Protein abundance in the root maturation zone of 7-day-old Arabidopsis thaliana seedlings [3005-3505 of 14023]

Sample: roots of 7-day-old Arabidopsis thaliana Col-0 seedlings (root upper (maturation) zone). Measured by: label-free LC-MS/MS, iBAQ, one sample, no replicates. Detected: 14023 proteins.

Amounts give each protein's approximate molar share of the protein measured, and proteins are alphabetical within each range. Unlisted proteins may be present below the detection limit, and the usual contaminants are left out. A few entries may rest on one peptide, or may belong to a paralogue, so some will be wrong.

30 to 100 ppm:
Malonate--CoA ligase (AAE13); Probable acyl-activating enzyme 18, peroxisomal (AAE18); ABC transporter G family member 35 (ABCG35); Calcium-transporting ATPase 10, plasma membrane-type (ACA10); ADP-ribosylation factor GTPase-activating protein AGD7 (AGD7); Acetolactate synthase small subunit 2, chloroplastic (AHASS2); Agmatine deiminase (AIH); 187-kDa microtubule-associated protein AIR9 (AIR9); RNA demethylase ALKBH10B (ALKBH10B); Aspartyl protease family protein 1 (APF1); ADP-ribosylation factor-like protein 8b (ARL8B); Actin-related protein 2/3 complex subunit 3 (ARPC3); Anthranilate synthase alpha subunit 2, chloroplastic (ASA2); Asparagine synthetase [glutamine-hydrolyzing] 3 (ASN3); Alpha-soluble NSF attachment protein 2 (ASNAP2); Protein ASPARTIC PROTEASE IN GUARD CELL 1 (ASPG1); Nucleolar protein 16 (At1g02870); Uncharacterized protein (At1g03210); (thale cress) hypothetical protein (At1g05270); 1-aminocyclopropane-1-carboxylate oxidase homolog 1 (At1g06620); Uncharacterized protein At1g07990 (At1g07990).
(thale cress) hypothetical protein (At1g09150); AT1G15140; AT1G19140; Calponin-like domain protein (At1g20970); Sks8 (At1g21850); F3M18.16 (At1g28400); GDSL esterase/lipase At1g28580 (At1g28580); Alpha/beta-Hydrolases superfamily protein (At1g29840); Uncharacterized protein T1P2.9 (At1g29980); SIT4 phosphatase-associated family protein (At1g30470); RNA-binding (RRM/RBD/RNP motifs) family protein (At1g33470); AT1G45688; Hexokinase-like 1 protein (At1g47840); NAD-dependent epimerase/dehydratase domain-containing protein (At1g51410); Glutamine-dependent NAD(+) synthetase (At1g55090); Small ribosomal subunit protein mS78 (rPPR3a) (At1g55890); Ribosomal RNA-processing protein 43 (At1g60080); Putative WEB family protein At1g65010, chloroplastic (At1g65010); RRM domain-containing protein (At1g67950); Anthranilate phosphoribosyltransferase (At1g70570); Uncharacterized protein (At1g71430).
E3 ubiquitin-protein ligase RNF170-like protein (DUF 1232) (At1g72175); AT1G72880 protein (At1g72880); Steroid 5-alpha reductase C-terminal domain-containing protein (At1g73650); At1g77520 (At1g77520); NADH dehydrogenase [ubiquinone] iron-sulfur protein 8-A, mitochondrial (At1g79010); Putative clathrin assembly protein At2g01600 (At2g01600); Glucan endo-1,3-beta-glucosidase 3 (At2g01630); Nucleic acid binding/RNA binding protein (At2g02570); At2g03505 (At2g03505); Transmembrane protein 256 homolog (At2g04900); Alpha/beta-Hydrolases superfamily protein (At2g18360); DNA repair protein recA homolog 3, mitochondrial (At2g19490); Large ribosomal subunit protein uL4m (At2g20060); Cytochrome oxidase complex assembly protein (At2g20390); J domain-containing protein (At2g20560); Riboflavin synthase (At2g20690); Pentatricopeptide repeat-containing protein At2g20710, mitochondrial (At2g20710); ER membrane protein complex subunit-like protein (DUF2012) (At2g25310); Uncharacterized protein At2g30880 (At2g30880); At2g32600/T26B15.16 (At2g32600); Tyrosine--tRNA ligase 1, cytoplasmic (At2g33840).
Probable methyltransferase PMT25 (At2g34300); Uncharacterized protein At2g39795, mitochondrial (At2g39795); Mitochondrial glycoprotein family protein (At2g41600); At2g43110 (At2g43110); At2g44380 (At2g44380); NADH dehydrogenase [ubiquinone] 1 alpha subcomplex assembly factor 3 (At2g44525); Probable cytochrome c oxidase subunit 5C-1 (At2g47380); Diphthine--ammonia ligase (At3g04480); Pseudouridine synthase family protein (At3g04820); Protein YIP (At3g05280); GPI transamidase component PIG-S-like protein (At3g07180); AT3G08600; BING4 C-terminal domain-containing protein (At3g10530); Small ribosomal subunit protein mS79 (rPPR3b) (At3g13160); Uncharacterized protein At3g13224 (At3g13224); 2-C-methyl-D-erythritol 4-phosphate cytidylyltransferase (At3g13410); Serine-threonine kinase receptor-associated protein (At3g15610); At3g15680 (At3g15680); Coatomer subunit beta'-3 (At3g15980); Putative WD-repeat protein (At3g21540); Senescence/dehydration-associated protein-like protein (At3g21600).
Nucleotide exchange factor Fes1 domain-containing protein (At3g51980); AT3G52230; AT3G56430; Phenylalanine--tRNA ligase, chloroplastic/mitochondrial (At3g58140); Integral membrane HRF1 family protein (At3g59500); Uncharacterized protein (At3g62710); NPL4-like protein 1 (At3g63000); non-specific serine/threonine protein kinase (At3g63260); Uncharacterized protein AT4g05150 (At4g05150); Uncharacterized protein At4g13200, chloroplastic (At4g13200); Adenylosuccinate lyase (At4g18440); Transducin/WD40 repeat-like superfamily protein (At4g18905); NAD(P)-binding Rossmann-fold superfamily protein (At4g23420); 1-acylglycerol-3-phosphate O-acyltransferase (At4g24160); At4g24340 (At4g24340); Rhamnogalacturonate lyase family protein (At4g24430); AT4G27640 protein (At4g27640); Formin-like protein (DUF1421) (At4g28300); FGGY carbohydrate kinase domain-containing protein (At4g30310); AT4g30600/F17I23_60 (At4g30600); AT4G30996.
Glucan endo-1,3-beta-glucosidase 5 (At4g31140); Mitochondrial glycoprotein family protein (At4g31930); Probable clathrin assembly protein At4g32285 (At4g32285); AT4G32605 protein (At4g32605); Vacuolar-processing enzyme gamma-isozyme (At4g32940); RNA-binding (RRM/RBD/RNP motifs) family protein (At4g35785); Protein preY, mitochondrial (At4g35905); tRNA-dihydrouridine(47) synthase [NAD(P)(+)]-like (At4g38890); Uncharacterized protein At4g39820 (At4g39820); Large ribosomal subunit protein uL23m (At4g39880); AT4G39960; GDSL esterase/lipase At5g03610 (At5g03610); Iron-sulfur assembly protein IscA-like 2, mitochondrial (At5g03905); Calcium load-activated calcium channel (At5g06660); CDK5RAP3 protein homolog (At5g06830); Calnexin homolog 2 (At5g07340); OCRE domain-containing protein (At5g09390); EMB3135 (At5g11890); DUF642 domain-containing protein (At5g14150); Uncharacterized protein At5g14240 (At5g14240); tRNA (adenine(58)-N(1))-methyltransferase (At5g14600).
WEB family protein At5g16730, chloroplastic (At5g16730); (thale cress) hypothetical protein (At5g19590); DUF7733 domain-containing protein (At5g23920); AT5G23950; Nodulin-like protein (At5g25940); Pre-rRNA-processing protein TSR2 (At5g27990); Probable transcription factor At5g28040 (At5g28040); Fcf2 pre-rRNA processing protein (At5g30495); Heparanase-like protein 3 (At5g34940); AT5G37480; Translation initiation factor eIF2B subunit delta (At5g38640); AT5G38720; Transmembrane protein (At5g39880); RNA ligase/cyclic nucleotide phosphodiesterase family protein (At5g40190); AT5G42000; (thale cress) hypothetical protein (At5g42770); Thioredoxin-like protein Clot (At5g42850); AT5G43400; 2-oxoglutarate (2OG) and Fe(II)-dependent oxygenase superfamily protein (At5g48020); Probable pectate lyase 20 (At5g48900); AT5G50310.
Glucan endo-1,3-beta-glucosidase 6 (At5g58090); Transmembrane protein (At5g58100); Probable NAD(P)H dehydrogenase (quinone) FQR1-like 3 (At5g58800); 1-aminocyclopropane-1-carboxylate oxidase homolog 11 (At5g59530); Signal recognition particle subunit SRP68 (At5g61970); Chloride conductance regulatory protein ICln (At5g62290); (thale cress) hypothetical protein (At5g64130); Uncharacterized protein At5g65950 (At5g65950); Autophagy-related protein 8a (ATG8A); Chaperone protein dnaJ 13 (ATJ13); ATP synthase subunit a-2 (ATP6-2); NADPH--cytochrome P450 reductase 2 (ATR2); BRASSINOSTEROID INSENSITIVE 1-associated receptor kinase 1 (BAK1); Brassinosteroid-related acyltransferase 1 (BAT1); Lipoamide acyltransferase component of branched-chain alpha-keto acid dehydrogenase complex, mitochondrial (BCE2); Auxin transport protein BIG (BIG); RNA-binding protein BRN1 (BRN1); Serine/threonine-protein kinase BSK1 (BSK1); Serine/threonine-protein kinase BSK3 (BSK3); Beta-D-xylosidase 4 (BXL4); Cullin-associated NEDD8-dissociated protein 1 (CAND1).
Casparian strip membrane protein 1 (CASP1); CBSCBSPB4; Cyclin-dependent kinase A-1 (CDKA-1); Endochitinase CHI (CHI); COP1-interactive protein 1 (CIP1); ATP-dependent Clp protease proteolytic subunit 6, chloroplastic (CLPP6); ATP-dependent Clp protease proteolytic subunit-related protein 3, chloroplastic (CLPR3); Probable methyltransferase At1g29790 (CLSC5); Conserved oligomeric Golgi complex subunit 7 (COG7); Calcium-dependent protein kinase 21 (CPK21); Cleavage and polyadenylation specificity factor subunit 2 (CPSF100); Splicing factor Cactin (CTN); Amine oxidase [copper-containing] gamma 1 (CuAOgamma1); Cyclase-like protein 2 (CYCLASE2); Peptidyl-prolyl cis-trans isomerase CYP21-1 (CYP21-1); Peptidyl-prolyl cis-trans isomerase CYP21-2 (CYP21-2); Cytochrome P450 71B7 (CYP71B7); 4-hydroxy-tetrahydrodipicolinate reductase 2, chloroplastic (DAPB2); DEK domain-containing chromatin-associated protein 2 (DEK2); Dirigent protein 7 (DIR7); DNA damage-repair/toleration protein DRT100 (DRT100).
YTH domain-containing protein ECT1 (ECT1); Equilibrative nucleotide transporter 1 (ENT1); Protein ESSENTIAL FOR POTEXVIRUS ACCUMULATION 1 (EXA1); Protein EXORDIUM-like 3 (EXL3); Expansin-A1 (EXPA1); Delta(12)-fatty-acid desaturase (FAD2); Ferrochelatase-1, chloroplastic/mitochondrial (FC1); Farnesylcysteine lyase (FCLY); Receptor-like protein kinase FERONIA (FER); Peptidyl-prolyl cis-trans isomerase FKBP42 (FKBP42); Gibberellin-regulated protein 14 (GASA14); Glutamyl-tRNA(Gln) amidotransferase subunit A, chloroplastic/mitochondrial (GATA); Polygalacturonate 4-alpha-galacturonosyltransferase (GAUT1); ATPase GET3B (GET3B); Gamma-glutamylcyclotransferase 2-3 (GGCT2;3); Probable gamma-glutamyl hydrolase 3 (GGH3); Glutathione hydrolase 3 (GGT3); Probable hydroxyacylglutathione hydrolase 2, chloroplastic (GLX2-4); Alpha-mannosidase 2 (GMII); Phospholipid hydroperoxide glutathione peroxidase 1, chloroplastic (GPX1); Pentatricopeptide repeat-containing protein At1g10270 (GRP23).
Glutathione S-transferase L1 (GSTL1); Glutathione S-transferase U14 (GSTU14); Glucuronoxylan 4-O-methyltransferase 3 (GXM3); Elongator complex protein 3 (HAG3); Receptor-like protein kinase HERK 1 (HERK1); HIPL1 protein (HIPL1); Hypersensitive-induced response protein 1 (HIR1); Histidinol dehydrogenase, chloroplastic (HISN8); HMG-Y-related protein A (HMGA); High mobility group B protein 5 (HMGB5); Alpha-hydroxynitrile lyase (HNL); ERAD-associated E3 ubiquitin-protein ligase component HRD3A (HRD3A); Heat shock factor-binding protein (HSBP); 21.7 kDa class VI heat shock protein (HSP21.7); Heat shock protein 90-4 (HSP90-4); Transcription factor HY5 (HY5); Indole glucosinolate O-methyltransferase 2 (IGMT2); IAA-amino acid hydrolase ILR1-like 1 (ILL1); IAA-amino acid hydrolase ILR1-like 2 (ILL2); 4-hydroxy-3-methylbut-2-en-1-yl diphosphate synthase (ferredoxin), chloroplastic (ISPG); Lysine-specific demethylase JMJ30 (JMJ30).
Vacuole membrane protein KMS1 (KMS1); Laccase-11 (LAC11); Long chain acyl-CoA synthetase 2 (LACS2); La-related protein 1B (LARP1B); Leucine carboxyl methyltransferase 1 homolog (LCMT1); Non-specific lipid transfer protein GPI-anchored 14 (LTPG14); Non-specific lipid transfer protein GPI-anchored 16 (LTPG16); Protein MAEA homolog (MAEA); DNA replication licensing factor MCM2 (MCM2); DNA replication licensing factor MCM4 (MCM4); Malate dehydrogenase 2, cytoplasmic (MDH2); Membrane protein of ER body-like protein (MEBL); Methylesterase 1 (MES1); Mannosyl-oligosaccharide 1,2-alpha-mannosidase MNS3 (MNS3); Adenylyltransferase and sulfurtransferase MOCS3 (MOCS3); Mechanosensitive ion channel protein 1, mitochondrial (MSL1); Peptide methionine sulfoxide reductase A5 (MSRA5); Nicotinate phosphoribosyltransferase 1 (NAPRT1); Nicotianamine synthase 1 (NAS1); Nucleobase-ascorbate transporter 6 (NAT6); DNA-directed RNA polymerase I subunit 2 (NRPA2).
DNA-directed RNA polymerases II, IV and V subunit 11 (NRPB11); Nuclear-pore anchor (NUA); Nudix hydrolase 19, chloroplastic (NUDT19); Nuclear pore complex protein NUP58 (NUP58); Outer envelope pore protein 16-1, chloroplastic (OEP161); OVARIAN TUMOR DOMAIN-containing deubiquitinating enzyme 5 (OTU5); Probable prolyl 4-hydroxylase 7 (P4H7); Proteasome activator subunit 4 (PA200); Probable plastid-lipid-associated protein 3, chloroplastic (PAP3); Purple acid phosphatase 7 (PAP7); Peptidyl-prolyl cis-trans isomerase PASTICCINO1 (PAS1); Proteasome subunit beta type-3-B (PBC2); Proteasome subunit beta type-5-B (PBE2); Protein PLANT CADMIUM RESISTANCE 8 (PCR8); Phospholipid:diacylglycerol acyltransferase 1 (PDAT1); Protein disulfide-isomerase 5-3 (PDIL5-3); Plasmodesmata-located protein 5 (PDLP5); 3-phosphoinositide-dependent protein kinase 1 (PDPK1); Protein PELPK2 (PELPK2); RNA-binding KH domain-containing protein PEPPER (PEP); Peroxidase 24 (PER24).
Probable peroxidase 26 (PER26); Protein PEROXIN-4 (PEX4); Prefoldin subunit 1 (PFD1); Pyrophosphate--fructose 6-phosphate 1-phosphotransferase subunit beta 2 (PFP-BETA2); Polygalacturonase inhibitor 2 (PGIP2); Protein PHOX4 (PHOX4); Probable inorganic phosphate transporter 1-3 (PHT1-3); Phytochrome B (PHYB); Pectinesterase 2 (PME2); Pectinesterase inhibitor 7 (PMEI7); PMP; Probable histone-arginine methyltransferase 1.4 (PRMT14); Probable protein arginine N-methyltransferase 3 (PRMT3); Ribose-phosphate pyrophosphokinase 3, chloroplastic (PRS3); Plant UBX domain-containing protein 1 (PUX1); Plant UBX domain-containing protein 11 (PUX11); Plant UBX domain-containing protein 7 (PUX7); Vesicle-associated protein 4-2 (PVA42); Probable peroxygenase 4 (PXG4); GPN-loop GTPase QQT2 (QQT2); Ras-related protein RABA1a (RABA1A).
RAN GTPase-activating protein 2 (RANGAP2); Ribokinase (RBSK); RING-box protein 1a (RBX1A); Probable cysteine protease RDL4 (RDL4); Cytoplasmic 60S subunit biogenesis factor REI1 homolog 2 (REIL2); DEAD-box ATP-dependent RNA helicase 20 (RH20); DEAD-box ATP-dependent RNA helicase 27 (RH27); DEAD-box ATP-dependent RNA helicase 28 (RH28); DEAD-box ATP-dependent RNA helicase 3, chloroplastic (RH3); DEAD-box ATP-dependent RNA helicase 42 (RH42); DEAD-box ATP-dependent RNA helicase 51 (RH51); RGS1-HXK1-interacting protein 1 (RHIP1); Ribulose-5-phosphate-3-epimerase, chloroplastic (RPE); Large ribosomal subunit protein uL30w (RPL7D); Small ribosomal subunit protein bS18c (rps18); Small ribosomal subunit protein uS2y (RPSaB); Exosome complex component RRP4 homolog (RRP4); Protein RRP6-like 2 (RRP6L2); Subtilisin-like protease SBT4.14 (SBT4.14); SUMO-conjugating enzyme SCE1 (SCE1); Serine carboxypeptidase-like 28 (SCPL28).
Protein transport protein SEC23 D (SEC23D); Protein transport protein SEC23 E (SEC23E); Protein SEH1 (SEH1); Splicing factor-like protein 1 (SF1); SKP1-like protein 1B (SKP1B); Suppressor of mec-8 and unc-52 protein homolog 1 (SMU1); Sorting nexin 2A (SNX2A); Cytosolic sulfotransferase 12 (SOT12); Cytosolic sulfotransferase 8 (SOT8); Probable sucrose-phosphate synthase 2 (SPS2); Serine/threonine-protein kinase SRK2G (SRK2G); Signal recognition particle 9 kDa protein (SRP9); Protein STRICTOSIDINE SYNTHASE-LIKE 3 (SSL3); Protein STRICTOSIDINE SYNTHASE-LIKE 6 (SSL6); Sugar transport protein 1 (STP1); Protein SLOW WALKER 1 (SWA1); Syntaxin-71 (SYP71); Thylakoid ADP,ATP carrier protein, chloroplastic (TAAC); Transcription initiation factor TFIID subunit 15b (TAF15B); Tyrosine aminotransferase (TAT); Protein trichome birefringence-like 39 (TBL39).
Protein TRACHEARY ELEMENT DIFFERENTIATION-RELATED 7 (TED7); Tubulin-folding cofactor A (TFCA); Transcription elongation factor TFIIS (TFIIS); Probable low-specificity L-threonine aldolase 2 (THA2); Thalianol synthase 1 (THAS1); Mitochondrial import receptor subunit TOM5 homolog (TOM5); Two pore calcium channel protein 1 (TPC1); Alpha,alpha-trehalose-phosphate synthase [UDP-forming] 5 (TPS5); Multifunctional methyltransferase subunit TRM112 homolog B (TRM112B); Trafficking protein particle complex II-specific subunit 120 homolog (TRS120); Trafficking protein particle complex II-specific subunit 130 homolog (TRS130); Thioredoxin H4 (TRX4); Protein TRANSPARENT TESTA GLABRA 1 (TTG1); Uric acid degradation bifunctional protein TTL (TTL); Ubiquitin carboxyl-terminal hydrolase 24 (UBP24); UFD1; UDP-glycosyltransferase 75B1 (UGT75B1); UDP-glycosyltransferase 76C5 (UGT76C5); UDP-glycosyltransferase 76E9 (UGT76E9); UDP-glycosyltransferase 79B8 (UGT79B8); Transcription factor UNE12 (UNE12).
Vesicle-associated membrane protein 727 (VAMP727); Transcription factor VIP1 (VIP1); Vacuolar protein sorting-associated protein 26A (VPS26A); COMPASS-like H3K4 histone methylase component WDR5A (WDR5A); Cysteine protease XCP2 (XCP2); Xanthine dehydrogenase 1 (XDH1); Thymidylate kinase (ZEU1).

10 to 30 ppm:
Adenylate kinase isoenzyme 6 homolog (AAK6); ABC transporter C family member 2 (ABCC2); AT-hook motif nuclear-localized protein 1 (AHL1); AT-hook motif nuclear-localized protein 24 (AHL24); Annexin D7 (ANNAT7); Pumilio homolog 4 (APUM4); Rac-like GTP-binding protein ARAC10 (ARAC10); Probable pectate lyase 1 (At1g04680); Pentatricopeptide repeat-containing protein At1g26460, mitochondrial (At1g26460); Apoptosis inhibitory protein 5 (API5) (At1g29030); Carbohydrate-binding X8 domain superfamily protein (At1g29380); Probable eukaryotic translation initiation factor 5-1 (At1g36730); S-adenosyl-L-methionine-dependent methyltransferases superfamily protein (At1g55450); At1g75700 (At1g75510); YTH domain-containing family protein (At1g79270); Expressed protein (At2g14835); At2g19385 (At2g19385); Zinc finger CCCH domain-containing protein 21 (At2g20280); Cupin type-1 domain-containing protein (At2g28680); AT2G30000; Uncharacterized protein (At2g34310).
Alanine-tRNA ligase (At2g45060); 2'-phosphotransferase (At2g45330); RRM domain-containing protein (At2g46780); Small acidic-like protein (At3g02220); AT3g08780/F17O14_25 (At3g08780); Thioredoxin M4, chloroplastic (At3g15360); signal peptidase I (At3g15710); HR-like lesion-inducing protein-like protein (At3g23175); Expp1 protein (At3g44150); Probable Ufm1-specific protease (At3g48380); J domain-containing protein (At3g57340); Molybdopterin synthase sulfur carrier subunit (At4g10100); Single-stranded DNA-binding protein, mitochondrial (At4g11060); GPN-loop GTPase 3 (At4g12790); glucose-6-phosphate 1-epimerase (At4g23730); Ubiquitin fusion degradation UFD1 family protein (At4g38930); FAD synthase (At5g03430); HXXXD-type acyl-transferase family protein (At5g07870); AT5g14910/F2G14_30 (At5g14910); RNA-binding KH domain-containing protein (At5g15270); Uncharacterized protein (At5g19580).
AT5G43100; AT5G45500; AT5G48240; At5g48335 (At5g48335); AT5G51410; Malate dehydrogenase [NADP], chloroplastic (At5g58330); ATRPAC42; Amino acid transporter AVT6A (AVT6A); Protein BOLA4, chloroplastic/mitochondrial (BOLA4); Protein C2-DOMAIN ABA-RELATED 1 (CAR1); CBS domain-containing protein CBSCBSPB3 (CBSCBSPB3); Cellulose synthase A catalytic subunit 6 [UDP-forming] (CESA6); Polyadenylate-binding protein-interacting protein 3 (CID3); Casein kinase 1-like protein 2 (CKL2); Cytochrome c oxidase subunit 6a, mitochondrial (COX6A); Cytochrome P450 71B26 (CYP71B26); Cytochrome P450 71B37 (CYP71B37); Dolichyl-diphosphooligosaccharide--protein glycosyltransferase subunit DAD1 (DAD1); Lariat debranching enzyme (DBR1); Dirigent protein 23 (DIR23); Sphingosine-1-phosphate lyase (DPL1).
Mannosylglycoprotein endo-beta-mannosidase (EBM); Eukaryotic translation initiation factor 4B1 (EIF4B1); Elongator complex protein 1 (ELP1); Auxin-binding protein 1 (ERABP1); Electron transfer flavoprotein subunit beta, mitochondrial (ETFB); rRNA 2'-O-methyltransferase fibrillarin 2 (FIB2); Fimbrin-5 (FIM5); FT-interacting protein 4 (FTIP4); Ferredoxin-thioredoxin reductase catalytic chain, chloroplastic (FTRC); Phytochrome-associated serine/threonine-protein phosphatase 1 (FYPP1); G-box-binding factor 1 (GBF1); Gamma-glutamyl peptidase 3 (GGP3); Guanylate kinase 2 (GK-2); GDSL esterase/lipase 2 (GLIP2); Germin-like protein subfamily 2 member 4 (GLP10); 14-3-3-like protein GF14 upsilon (GRF5); Histone deacetylase 19 (HDA19); Uroporphyrinogen decarboxylase 2, chloroplastic (HEME2); Homogentisate 1,2-dioxygenase (HGO); Heavy metal-associated isoprenylated plant protein 39 (HIPP39); Hypersensitive-induced response protein 2 (HIR2).
1-(5-phosphoribosyl)-5-[(5-phosphoribosylamino)methylideneamino] imidazole-4-carboxamide isomerase HISN3, chloroplastic (HISN3); HISN6A; Hsp70-Hsp90 organizing protein 3 (HOP3); IAA-alanine resistance protein 1 (IAR1); Mitochondrial ATP-independent inner membrane protease subunit 2 (IMP1B); Protein IQ-DOMAIN 28 (IQD28); Inositol 1,3,4-trisphosphate 5/6-kinase 4 (ITPK4); U4/U6 small nuclear ribonucleoprotein PRP4-like protein (LIS); Sm-like protein LSM8 (LSM8); Methylcrotonoyl-CoA carboxylase beta chain, mitochondrial (MCCB); Metal tolerance protein A2 (MTPA2); Protein MODIFIED TRANSPORT TO THE VACUOLE 1 (MTV1); Nitrate reductase [NADH] 1 (NIA1); DNA-directed RNA polymerase I subunit 1 (NRPA1); Thiohydroximate-O-sulfate sulfur/sulfate-lyase (nitrile-forming) NSP3 (NSP3); Nuclear pore complex protein NUP93A (NUP93A); Proline--tRNA ligase, chloroplastic/mitochondrial (OVA6); NADP-dependent alkenal double bond reductase P2 (P2); Probable plastid-lipid-associated protein 1, chloroplastic (PAP1); Protein S-acyltransferase 24 (PAT24); Sister chromatid cohesion protein PDS5 homolog C (PDS5C).
Ethanolamine-phosphate cytidylyltransferase (PECT1); Peroxidase 9 (PER9); Prefoldin subunit 4 (PFD4); Prefoldin subunit 6 (PFD6); Alpha-glucan phosphorylase 2, cytosolic (PHS2); Pyridoxal kinase (PK); Putative pectinesterase/pectinesterase inhibitor 24 (PME24); Probable pectinesterase/pectinesterase inhibitor 7 (PME7); Polyribonucleotide nucleotidyltransferase 2, mitochondrial (PNP2); 16 kDa phloem protein 1 (PP16-1); Probable protein arginine N-methyltransferase 1.2 (PRMT12); Photosystem II reaction center PSB28 protein, chloroplastic (PSB28); Plant UBX domain-containing protein 8 (PUX8); Ras-related protein RABG3c (RABG3C); Protein RALF-like 1 (RALF1); Cysteine and histidine-rich domain-containing protein RAR1 (RAR1); Receptor-like protein 51 (RLP51); Large ribosomal subunit protein uL14c (rpl14); Small ribosomal subunit protein uS10m (RPS10); Small ribosomal subunit protein uS7y (RPS5B); Small ribosomal subunit protein uS4y (RPS9C).
Stearoyl-[acyl-carrier-protein] 9-desaturase 5, chloroplastic (S-ACP-DES5); Short-chain dehydrogenase/reductase 2b (SDR2b); Sorting nexin 1 (SNX1); Serine/threonine-protein kinase SRK2D (SRK2D); TBL38; Topless-related protein 2 (TPR2); Ubiquitin-like protein 5 (UBL5); Ubiquitin carboxyl-terminal hydrolase 3 (UBP3); Flavonol 3-O-glucosyltransferase UGT71C4 (UGT71C4); Vacuolar-sorting receptor 6 (VSR6); Endo-1,4-beta-xylanase 3 (XYN3).